Metabolites detected in roots of soybean cultivar Suinong14

Roots of the soybean cultivar Suinong14 were harvested at 85 days of development. They were analysed by untargeted liquid chromatography–mass spectrometry in positive ion mode. Suinong14 is the recurrent parent of a substitution line population made with wild soybean.

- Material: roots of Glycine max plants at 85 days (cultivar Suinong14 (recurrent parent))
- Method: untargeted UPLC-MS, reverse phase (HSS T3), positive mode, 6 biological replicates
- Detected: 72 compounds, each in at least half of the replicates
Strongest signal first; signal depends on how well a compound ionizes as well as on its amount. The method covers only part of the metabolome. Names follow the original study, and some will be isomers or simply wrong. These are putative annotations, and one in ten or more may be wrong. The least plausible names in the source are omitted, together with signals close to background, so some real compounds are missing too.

Soyasaponin I; LPC 18:1; Soyasaponin III; Formononetin 7-O-glucoside-6''-O-malonate; Leu-Pro; LPE 18:1; Ile-Leu; Riboflavin; Guanine; Valine.
Ala-Ile; Proline; Glu-Leu; Alanine; 9-HODE; Glutamic acid; Aspartic acid; Ser-Phe; Ile-Phe; Thr-Leu.
Ile-Gln; Pantothenic acid; Gln-Ile; Ile-Val; Daidzein; Leu-Lys; Ile-Ile; Lys-Leu; N-Acetylglutamic acid; Leu-Ser.
Ile-Thr; Ala-Val; Leu-Ile; 2-Aminoadipic acid; Ser-Leu; Jasmonic acid; Gly-Leu; Ile-Arg; Threonine; Thr-Phe.
Hypoxanthine; Ala-Leu; 7-Methylguanine; Glu-Phe; Phosphate; Deoxycytidine; Thymidine; His-Leu; Lysine; Glu-Met.
Ala-Ala; Pro-Ile; Pyridoxal; GMP; Gly-Thr; Naringenin; CMP; Lys-Phe; 1-Methyladenosine; Gln-Tyr.
Vanillic acid; Ala-Tyr; 5'-Methylthioadenosine; Gln-Leu; Nicotinamide; Lys-Glu; His-Val; Ser-Lys; Arg-Ser; Gln-Lys.
Lys-Asp; Cadaverine.

Soyasaponins I and III, lysophosphatidylcholine 18:1 and the malonylated formononetin glucoside lead the list. Daidzein is also detected, in line with soybean roots being a major site of isoflavonoid accumulation. Dipeptide names are tentative assignments.